# HexCer 41:1;O2

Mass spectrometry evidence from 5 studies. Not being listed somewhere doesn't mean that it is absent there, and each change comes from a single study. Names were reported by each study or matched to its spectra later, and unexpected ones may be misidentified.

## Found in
* kidney marrow (Danio rerio): 1 study
* breast milk (Homo sapiens): 1 study
* striatum (Mus musculus): 1 study
* gastrocnemius muscle (Mus musculus): 1 study
* brown adipose tissue (Mus musculus): 1 study